Lipids in human THP-1-derived macrophages after 24 h of oxidized LDL versus PBS

THP-1 monocytic leukaemia cells were turned into macrophage-like cells with the phorbol ester PMA, briefly starved in a balanced salt solution, and then given oxidized low-density lipoprotein (oxLDL) or PBS in low-serum medium for 24 h. Macrophages take up oxLDL through scavenger receptors and store its lipids, becoming the foam cells that build atherosclerotic plaques. This comparison captures the early stage of that process.

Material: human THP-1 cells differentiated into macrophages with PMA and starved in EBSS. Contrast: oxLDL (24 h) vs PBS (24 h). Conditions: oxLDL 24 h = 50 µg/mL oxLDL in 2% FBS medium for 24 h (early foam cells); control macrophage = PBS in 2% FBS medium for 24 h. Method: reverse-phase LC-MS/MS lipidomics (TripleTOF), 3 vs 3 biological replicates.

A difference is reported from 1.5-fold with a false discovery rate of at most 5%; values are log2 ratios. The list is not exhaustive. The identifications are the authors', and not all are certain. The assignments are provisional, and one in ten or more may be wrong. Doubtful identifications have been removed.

Of 80 compounds compared, 1 was higher and none lower in “oxLDL 24 h” than in “control macrophage”.

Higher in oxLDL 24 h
  PG 32:1: +1.3

The phosphatidylglycerol PG 32:1 is higher after oxLDL. Phosphatidylglycerol is a minor phospholipid that is made mainly in mitochondria as the precursor of cardiolipin. Lipid species are annotated at the sum-composition level, so the individual acyl chains are not resolved. Values were normalized to internal standards and then to the total lipid signal, so they are shares of the measured lipids rather than absolute amounts.